Title: Fecal metabolites of saline-injected male C57BL/6 mice, negative ion mode

Feces were collected from adult male C57BL/6 mice on standard chow that had received weekly intraperitoneal saline injections for five weeks, as controls in a study of doxorubicin cardiotoxicity. Fecal metabolites come from the diet, the host and the gut microbes, including short-chain fatty acids such as butyrate, which bacteria make by fermenting fibre. Extracts were separated on a hydrophilic-interaction (HILIC) column and detected in negative ion mode.

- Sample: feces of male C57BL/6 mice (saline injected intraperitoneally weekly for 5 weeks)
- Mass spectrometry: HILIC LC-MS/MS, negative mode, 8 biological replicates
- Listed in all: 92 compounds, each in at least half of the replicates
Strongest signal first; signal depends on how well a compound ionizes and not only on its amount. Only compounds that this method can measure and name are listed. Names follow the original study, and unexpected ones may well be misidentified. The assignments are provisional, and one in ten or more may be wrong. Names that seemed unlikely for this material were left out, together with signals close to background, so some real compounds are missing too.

Linoleic acid; Palmitic acid; Cholesterol sulfate; Butyric acid; Deoxycholic acid; 3-(3-Hydroxyphenyl)propanoic acid; gamma-Linolenic acid; Pentadecanoic acid; Cholic acid; Arachidonic acid; Oxindole-3-acetic acid; Docosahexaenoic acid; Lactic acid; Propionic acid; Myristic acid; FA 20:3.
Fructose; Uridine; Dihydroferulic acid; Taurocholic acid; Lithocholic acid; Ribose; 9-HODE; Inosine; 3-Oxocholic acid; Hydroxyisocaproic acid; LPE 18:0; Equol; Kynurenic acid; Maltose; Adrenic acid; Taurochenodeoxycholic acid.
alpha-Tocopherol; 3-Methyl-2-oxobutanoic acid; Daidzein 4'-sulfate; Azelaic acid; Pantothenic acid; Maltotriose; Sebacic acid; 3-Hydroxyphenylacetic acid; Glutamic acid; Arachidic acid; Indole-3-propionic acid; Val-Ile; Glyceric acid; 3-Hydroxyisovaleric acid; Deoxyinosine; 3-Hydroxyoctanoic acid.
PG 16:0_18:1; PG 16:0_18:2; N-Acetylneuraminic acid; Indoxyl sulfate; Soyasaponin I; Indole-3-carboxaldehyde; N-Acetylmuramic acid; PI 34:2; 2-Hydroxy-3-methylbutyric acid; Proline; Leu-Leu; N-Acetylglutamic acid; Fucose; Deoxyguanosine; Isovalerylglycine; PI 36:4.
Hippuric acid; Muramic acid; 3-Hydroxybutyric acid; Suberic acid; N-Acetylleucine; PE 16:0_20:4; Tryptophan; Gly-Leu; SM 34:1;O2; PI 38:4; Asn-Leu; Malic acid; Citric acid; Isobutyrylglycine; PE P-16:0/22:6; Val-Glu.
Tyr-Pro; 2-Hydroxyglutaric acid; Aspartic acid; PE 32:1; PE 18:0_18:2; Citrulline; Galacturonic acid; Uric acid; Phe-Glu; Glycerophosphoethanolamine; Leu-Arg; UDP-N-acetylglucosamine.

Dietary long-chain fatty acids, led by linoleic acid, sit at the top, followed by cholesterol sulfate, butyric acid and bile acids such as deoxycholic and cholic acid. Microbial products are prominent, among them phenolic acids (3-(3-hydroxyphenyl)propanoic and dihydroferulic acid), equol from soy isoflavones, and the cell-wall sugars muramic and N-acetylmuramic acid. Soyasaponin I and daidzein sulfate point to soy in the chow.